# Caprylic acid

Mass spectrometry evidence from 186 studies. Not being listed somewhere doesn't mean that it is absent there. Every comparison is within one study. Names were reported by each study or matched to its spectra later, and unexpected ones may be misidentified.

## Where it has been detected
blood plasma (Homo sapiens) — 26 studies
blood serum (Homo sapiens) — 21 studies
feces (Homo sapiens) — 17 studies
blood serum (Mus musculus) — 13 studies
feces (Mus musculus) — 11 studies
liver (Mus musculus) — 10 studies
milk (Bos taurus) — 4 studies
colon contents (Mus musculus) — 4 studies
blood plasma (Mus musculus) — 3 studies
blood serum (Rattus norvegicus) — 3 studies
blood serum (Sus scrofa) — 3 studies
blood serum (Gallus gallus) — 2 studies
breast milk (Homo sapiens) — 2 studies
brown adipocytes (Mus musculus) — 2 studies
cecal contents (Mus musculus) — 2 studies
heart (Mus musculus) — 2 studies
longissimus dorsi muscle (Ovis aries) — 2 studies
cultured cells (Saccharomyces cerevisiae) — 2 studies
whey (Acetobacter fabarum with Lactococcus lactis with Bos taurus) — 1 study
whey (Acetobacter ghanensis with Lactococcus lactis with Bos taurus) — 1 study
salivary gland (Aedes aegypti) — 1 study
skin (Ahaetulla prasina) — 1 study
milk (Ailuropoda melanoleuca) — 1 study
colostrum (Bos taurus) — 1 study
rumen fluid (Bos taurus) — 1 study
blood serum (Bos taurus) — 1 study
cultured cells (Candida glabrata) — 1 study
blood serum (Canis lupus familiaris) — 1 study
rumen fluid (Capra hircus) — 1 study
fruit (Cucumis melo) — 1 study
milk (Equus asinus) — 1 study
blood plasma (Equus caballus) — 1 study
milk (Equus caballus) — 1 study
cultured cells (Escherichia coli) — 1 study
feces (Felis catus) — 1 study
seminal plasma (Gallus gallus) — 1 study
cecal contents (Gallus gallus) — 1 study
saliva (Homo sapiens) — 1 study
MDA-MB-231 cells (Homo sapiens) — 1 study
colostrum (Homo sapiens) — 1 study
dried blood spot (Homo sapiens) — 1 study
colon (Homo sapiens) — 1 study
cerebrospinal fluid (Homo sapiens) — 1 study
synovial fluid (Homo sapiens) — 1 study
tear fluid (Homo sapiens) — 1 study
pluripotent stem cells (Homo sapiens) — 1 study
definitive endoderm (Homo sapiens) — 1 study
biliary organoids (Homo sapiens) — 1 study
breast (Homo sapiens) — 1 study
bronchial epithelial lining fluid (Homo sapiens) — 1 study
sputum (Homo sapiens) — 1 study
patient-derived xenograft tumor (Homo sapiens with Mus musculus) — 1 study
breast tumor (Homo sapiens) — 1 study
meconium (Homo sapiens) — 1 study
semen (Homo sapiens) — 1 study
milk (Homo sapiens) — 1 study
glioblastoma xenograft (Homo sapiens with Mus musculus) — 1 study
beer residue (Hordeum vulgare with Triticum dicoccon) — 1 study
leaf (Hordeum vulgare) — 1 study
ISE6 cells (Ixodes scapularis) — 1 study
ISE6 cells (Ixodes scapularis with Anaplasma phagocytophilum) — 1 study
ISE6 cells (Ixodes scapularis with Borrelia burgdorferi) — 1 study
ISE6 cells (Ixodes scapularis with Rickettsia buchneri) — 1 study
fermented milk (Lactococcus lactis with Bos taurus) — 1 study
whey (Lactococcus lactis with Bos taurus) — 1 study
feces (Manis javanica with Manis pentadactyla) — 1 study
sperm (Mus musculus) — 1 study
hepatocellular carcinoma (Mus musculus) — 1 study
colon (Mus musculus) — 1 study
stomach (Mus musculus) — 1 study
prostate (Mus musculus) — 1 study
placenta (Mus musculus) — 1 study
striatum (Mus musculus) — 1 study
brain (Mus musculus) — 1 study
blood serum (Oreochromis niloticus) — 1 study
blood plasma (Oryctolagus cuniculus) — 1 study
rumen fluid (Ovis aries) — 1 study
colonic contents (Ovis aries) — 1 study
cheese (Ovis aries with Penicillium roqueforti) — 1 study
rumen contents (Ovis aries) — 1 study
cultured cells (Pseudomonas aeruginosa) — 1 study
colon (Rattus norvegicus) — 1 study
cecal content (Rattus norvegicus) — 1 study
liver (Rattus norvegicus) — 1 study
blood plasma (Rattus norvegicus) — 1 study
cultured cells (Salmonella enterica) — 1 study
tuber (Solanum tuberosum) — 1 study
cultured cells (Staphylococcus aureus) — 1 study
milk (Sus scrofa) — 1 study
sausage (Sus scrofa) — 1 study
cultured cells (Tetraselmis chuii) — 1 study
wine (Vitis vinifera with Saccharomyces cerevisiae with Torulaspora delbrueckii with Lachancea thermotolerans with Pichia kluyveri with Metschnikowia pulcherrima with Starmerella bacillaris with Kazachstania aerobia) — 1 study
wine (Vitis vinifera with Saccharomyces cerevisiae) — 1 study
agricultural soil (microbial community) — 1 study
forest soil (microbial community) — 1 study
rhizosphere soil (microbial community with Solanum lycopersicum) — 1 study
rhizosphere soil (microbial community with Solanum lycopersicum with Ralstonia solanacearum) — 1 study
supragingival dental plaque (microbial community with Homo sapiens) — 1 study
rhizosphere soil (microbial community with Glycine max) — 1 study

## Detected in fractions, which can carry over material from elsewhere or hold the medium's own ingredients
cultured cells, culture medium (Acinetobacter lwoffii) — 1 study
leaf, nanovesicles (Eruca vesicaria subsp. sativa) — 1 study
Ect1/E6E7 cells, culture medium (Homo sapiens) — 1 study
Ect1/E6E7 cells, culture medium (Homo sapiens with Acinetobacter lwoffii) — 1 study
U251 cells, endoplasmic reticulum (Homo sapiens) — 1 study
U251 cells, Golgi apparatus (Homo sapiens) — 1 study
brain, Golgi apparatus (Homo sapiens) — 1 study
root, root exudates (Musa acuminata) — 1 study
cultured cells, culture medium (Rhizopus microsporus) — 1 study

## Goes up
Mongolian Medicine Zhennaoshu Therapy vs untreated, both with nitroglycerin-induced migraine [serum of male Sprague-Dawley rats]: 1.8x (n=6)
high-fat diet vs standard diet, wild type [blood serum of adult male C57BL/6J mice]: 6.6x (n=4)
high-fat diet vs standard diet, NQO1 transgenic [blood serum of adult male C57BL/6J mice]: 4x (n=5)
summer heat stress vs normal conditions, growing heifers [blood serum of Holstein dairy cattle]: 4.8x (n=6)
summer heat stress vs normal conditions, heifers [blood serum of Holstein dairy cattle]: 4x (n=6)
8 weeks after transfer to LBNL (LBNL chow) vs at UNC (UNC chow) [feces of Collaborative Cross mice]: 1.5x (n=48)
inflammatory bowel disease vs healthy controls [human feces]: 1.8x (n=43)
lethal-dose etomidate vs control [right hepatic lobe of mice]: 2.5x (n=5)
summer heat stress vs normal period, heifers [rumen fluid of Holstein heifers]: 2.1x (n=6)

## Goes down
non-functioning pituitary neuroendocrine tumor vs healthy [human blood serum]: 2.5x (n=17)
lactating cows vs heifers, both under normal conditions [blood serum of Holstein dairy cattle]: 1.8x (n=6)
liver cirrhosis vs healthy [human blood serum]: 2.3x (n=26)
high-fat diet vs control diet [feces of mice]: 3.9x (n=3)
sulfasalazine 500 mg/kg vs vehicle, both with 3% DSS colitis [feces of male BALB/c mice]: 1.9x (n=8)
96 h vs 0 h of Lactococcus lactis milk fermentation [cow milk fermented by Lactococcus lactis kefir isolates]: 1.9x (n=11)
yogurt (fermented) vs non-fermented milk [lyophilized dairy products made from cow's milk]: quantified only in milk (n=5)
storage at 20 °C for 4 days vs day 0 [preservative-free low-temperature pork sausage in natural porcine casing]: 1.5x (n=6)
storage at 20 °C for 6 days vs day 0 [preservative-free low-temperature pork sausage in natural porcine casing]: 2.2x (n=6)
storage at 20 °C for 8 days vs day 0 [preservative-free low-temperature pork sausage in natural porcine casing]: 4x (n=6)
storage at 20 °C for 10 days vs day 0 [preservative-free low-temperature pork sausage in natural porcine casing]: 4.7x (n=6)
storage at 20 °C for 12 days vs day 0 [preservative-free low-temperature pork sausage in natural porcine casing]: 4.5x (n=6)